TG 14:0_38:3

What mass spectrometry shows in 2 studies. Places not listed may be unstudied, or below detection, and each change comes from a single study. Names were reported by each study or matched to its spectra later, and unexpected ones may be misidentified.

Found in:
* breast cancer cell lines (Homo sapiens)	1 study
* EO771 cells (Mus musculus)	1 study

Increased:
* palmitoleic acid (5 µM, 2 days) vs DMSO [mouse EO771 breast cancer cells]: 1.9-fold (n=3)